Title: PC O-30:0

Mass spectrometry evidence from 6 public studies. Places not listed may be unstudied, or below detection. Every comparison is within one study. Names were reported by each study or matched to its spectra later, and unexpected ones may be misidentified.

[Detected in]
- neuroblastoma PDX-derived organoid cells (Homo sapiens)	1 study
- esophageal squamous cell carcinoma cells (Homo sapiens)	1 study
- blood plasma (Macaca mulatta with Plasmodium knowlesi)	1 study
- testis (Mus musculus)	1 study
- ovary (Mytilus edulis)	1 study
- testis (Mytilus edulis)	1 study
- blood plasma (Rattus norvegicus)	1 study

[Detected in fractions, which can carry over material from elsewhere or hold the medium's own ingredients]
- bone marrow, blood plasma (Macaca mulatta with Plasmodium knowlesi)	1 study

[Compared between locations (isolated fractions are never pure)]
- Mytilus edulis | ovary vs testis | 2.3x higher (n=43)